Bile acids in Lactobacillus reuteri cultures supplemented with taurochenodeoxycholic acid

Cultures of Lactobacillus reuteri GZ-1, a piglet gut isolate, were grown in MRS broth and given 100 µM taurochenodeoxycholic acid at an OD600 of 0.3, then frozen after 72 h. Targeted LC-MS/MS measured bile acids relative to cultures without added bile acid. Bile salt hydrolases remove the taurine from this conjugated bile acid, releasing chenodeoxycholic acid.

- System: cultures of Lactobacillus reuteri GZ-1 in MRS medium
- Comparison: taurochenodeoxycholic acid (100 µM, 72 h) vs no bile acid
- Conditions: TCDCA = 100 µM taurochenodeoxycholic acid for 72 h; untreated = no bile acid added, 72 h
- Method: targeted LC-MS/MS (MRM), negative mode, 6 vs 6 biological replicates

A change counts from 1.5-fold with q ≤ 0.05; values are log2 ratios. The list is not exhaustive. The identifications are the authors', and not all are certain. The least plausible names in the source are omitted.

Of 5 compounds compared, 3 were higher and none lower in “TCDCA” than in “untreated”.

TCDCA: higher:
Metabolite	Log2 ratio
Chenodeoxycholic acid	+10.6
Taurochenodeoxycholic acid	+7.6
Hyocholic acid	+2.7

Free chenodeoxycholic acid rose more steeply than the taurine-conjugated form that was supplied, consistent with extensive deconjugation by the bacteria. The modest rise in hyocholic acid has no obvious route from the supplied bile acid and may reflect trace material. Values come from whole cultures, combining medium and cells.